Title: Metabolites identified by GC-MS in hepatopancreas of the oriental river prawn Macrobrachium nipponense

The hepatopancreas is the crustacean digestive gland, combining roles of liver and pancreas in carbohydrate and lipid metabolism and energy storage. Hepatopancreas from oriental river prawns, an Asian freshwater aquaculture species, was profiled by gas chromatography–time-of-flight mass spectrometry after methoximation and silylation. The animals came from a hypoxia study covering normoxic controls, 6 or 24 hours at 2 mg O2/L, and 24 hours of hypoxia followed by 6 hours of reoxygenation. This list gives the compounds identified across all of these animals together.

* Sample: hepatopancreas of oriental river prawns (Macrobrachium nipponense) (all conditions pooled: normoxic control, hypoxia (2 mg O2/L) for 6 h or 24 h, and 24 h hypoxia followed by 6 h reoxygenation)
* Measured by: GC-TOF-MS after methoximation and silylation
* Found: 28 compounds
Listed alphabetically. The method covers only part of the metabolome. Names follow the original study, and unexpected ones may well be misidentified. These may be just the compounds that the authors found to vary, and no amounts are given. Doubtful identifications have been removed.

* 2-Hydroxybutyric acid
* Adenine
* Alanine
* Cholesterol
* Citric acid
* Citrulline
* Cysteine
* Fumaric acid
* GABA
* Glucose
* Glutamic acid
* Glycine
* Isoleucine
* Lactic acid
* Leucine
* Linoleic acid
* Lysine
* Malic acid
* Methionine
* myo-Inositol
* Pyroglutamic acid
* Pyruvic acid
* Ribose
* Sarcosine
* Succinic acid
* Taurine
* Uric acid
* Valine

The identifications are mainly small polar metabolites: free amino acids including the branched-chain trio, glycolytic end products (pyruvate and lactate), and the TCA cycle intermediates citrate, succinate, fumarate and malate. Taurine, myo-inositol and sarcosine are also listed, alongside a few lipids (cholesterol, linoleic acid). Pyroglutamic acid in GC-MS data can partly arise from cyclization of glutamine or glutamate during sample preparation.